**Targeted metabolites in human MiaPaCa-2 pancreatic cancer cells (IDH1 wild-type control clone) under low glucose**

MiaPaCa-2 is a human pancreatic ductal adenocarcinoma cell line. These cells are an isogenic control clone that was put through the CRISPR procedure with a non-targeting plasmid, so they keep a normal IDH1 gene. IDH1 is the cytosolic enzyme that turns isocitrate into α-ketoglutarate while making NADPH. The cells were grown for 48 hours in 2.5 mM glucose with glutamine and dialyzed serum, mimicking the glucose-poor tumour microenvironment, and their polar metabolites were measured by targeted triple-quadrupole LC-MS/MS.

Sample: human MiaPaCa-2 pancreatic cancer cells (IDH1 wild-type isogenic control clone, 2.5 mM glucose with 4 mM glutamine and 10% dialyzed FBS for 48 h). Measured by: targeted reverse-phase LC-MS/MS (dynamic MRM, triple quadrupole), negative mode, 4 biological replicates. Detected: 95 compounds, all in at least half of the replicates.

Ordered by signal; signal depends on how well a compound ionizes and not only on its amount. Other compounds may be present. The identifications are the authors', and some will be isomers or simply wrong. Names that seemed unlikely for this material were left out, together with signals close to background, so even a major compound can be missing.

- Citric acid
- Glutathione
- ATP
- UDP-glucose
- UTP
- Glutamic acid
- Malic acid
- Phenylalanine
- NAD+
- UDP-N-acetylglucosamine
- Threonine
- Pantothenic acid
- Succinic acid
- Methionine
- Tyrosine
- Aspartic acid
- Tryptophan
- myo-Inositol
- Creatine
- CTP
- cis-Aconitic acid
- ADP
- AMP
- Glutathione disulfide
- GTP
- Lactic acid
- Taurine
- Histidine
- Cysteine
- Pyridoxine
- dTTP
- Asparagine
- Phosphoethanolamine
- Ketoleucine
- Phosphoenolpyruvic acid
- N-Acetylglucosamine 1-phosphate
- 2-Hydroxyglutaric acid
- 2-Phosphoglyceric acid
- 2-Oxoglutaric acid
- Proline
- UMP
- Pyruvic acid
- UDP
- NADH
- Fructose 1,6-bisphosphate
- Inosine
- Serine
- Cystine
- CDP
- Guanine
- Xylulose 5-phosphate
- CMP
- Ribose 5-phosphate
- Leucine
- Hypoxanthine
- Guanosine
- IMP
- gamma-Glu-Cys
- Coenzyme A
- Pyridoxal 5'-phosphate
- Glutamine
- Glucose 6-phosphate
- Dihydroxyacetone phosphate
- Deoxycytidine
- Uridine
- GDP
- Arginine
- Kynurenine
- Glyceric acid
- FAD
- dCTP
- dATP
- Cytidine
- Riboflavin
- S-Adenosylhomocysteine
- N-Acetylneuraminic acid
- Fructose 6-phosphate
- Citrulline
- Orotic acid
- Cystathionine
- Glucosamine 6-phosphate
- NMN
- Adenine
- Adenosine
- Thiamine
- 2-Aminoadipic acid
- Sedoheptulose 7-phosphate
- Adenylosuccinic acid
- Glyceraldehyde 3-phosphate
- Dihydroorotic acid
- Phosphoserine
- NADPH
- Phosphocreatine
- Thymidine
- Folinic acid

Citrate, glutathione, ATP, UDP-glucose and UTP give the strongest signals, with glutamate and malate close behind, which fits central carbon metabolism, nucleotide pools and antioxidant defence in a cultured carcinoma line. The four replicates are repeat cultures of a single cell line, so they reflect culture-to-culture variation, not differences between individuals. Signal in targeted MRM depends strongly on how well each compound ionizes. Poorly ionizing species such as glutamine and lactate may therefore rank lower than their true amounts, and comparisons between different compounds are only approximate.